Metabolites identified in serum of male C57BL/6 mice after rotator cuff repair surgery or sham surgery (negative ion mode)

Serum was taken from adult male mice about five weeks after one of three procedures: sham surgery, surgical repair of the supraspinatus tendon as a model of rotator cuff tear, or the same repair followed by several weeks of moderate treadmill running. The study asked whether exercise-linked changes in gut bacteria and circulating metabolites accompany better tendon-to-bone healing. This page lists the compounds detected by untargeted liquid chromatography-mass spectrometry in negative ion mode across all three groups together, without amounts.

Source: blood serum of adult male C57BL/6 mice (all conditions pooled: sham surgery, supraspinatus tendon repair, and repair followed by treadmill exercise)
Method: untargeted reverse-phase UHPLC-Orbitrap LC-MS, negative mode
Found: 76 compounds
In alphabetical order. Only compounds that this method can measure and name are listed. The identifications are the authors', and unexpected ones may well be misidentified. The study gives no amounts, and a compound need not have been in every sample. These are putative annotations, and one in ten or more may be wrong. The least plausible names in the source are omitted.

12-HETE; 3-[4-(Sulfooxy)phenyl]propanoic acid; 3-Hydroxy-3-methylglutaric acid; 3-Hydroxybutyric acid; 3-Methyl-2-oxovaleric acid; 4-Ethylphenyl sulfate; 5-Hydroxyindoleacetic acid; 9,10-DiHOME; Adrenic acid; Allantoin; Ascorbic acid; Azelaic acid; Butyrylglycine; Cer 18:1;O2/16:0; Cholic acid; Citric acid; Citrulline; Deoxycholic acid; Deoxyuridine; Docosahexaenoic acid; Docosapentaenoic acid; Glu-Phe; Gluconic acid; Glucose 6-phosphate; Glutamic acid; Glutamine; Glutaric acid; Glyceric acid; Histidine.
Hydroxyphenyllactic acid; Indolelactic acid; Indoxyl sulfate; Inosine; LPC 16:0; LPC 18:3; LPC 20:5; LPE 16:0; LPE 22:6; LPE P-18:0; LPE P-18:1; LPI 20:4; Malic acid; Methylmalonic acid; N-Acetylglutamic acid; N-Acetylleucine; N-Acetyltryptophan; N-Acetyltyrosine; N-Glycolylneuraminic acid; p-Cresol glucuronide; Palmitic acid; Palmitoleic acid or Palmitelaidic acid; Pantothenic acid; PC 16:0_22:6; PC 18:1_22:6; PC O-16:0_22:6; PE 16:0_18:2; PE 16:0_22:6; PE P-18:0_22:6.
Phenol sulfate; Phenylacetylglutamine; Phenylacetylglycine; Phenylalanine; Phenyllactic acid; Phenylpyruvic acid; PI 18:0_20:4; Serine; Succinic acid; Taurine; Threonic acid or Erythronic acid; Threonine; Tryptophan; Tyrosine; Uric acid; Xanthine; Xanthosine; Xanthurenic acid.

Many of the names are compounds that depend on gut bacteria, such as indoxyl sulfate, p-cresol glucuronide, 4-ethylphenyl sulfate, phenylacetylglycine and the secondary bile acid deoxycholic acid, alongside its precursor cholic acid. Long-chain polyunsaturated lipids are also prominent, with docosahexaenoic acid carried in several phosphatidylcholines and phosphatidylethanolamines and in a lysophosphatidylethanolamine. N-glycolylneuraminic acid fits a mouse source, since mice, unlike humans, make this sialic acid.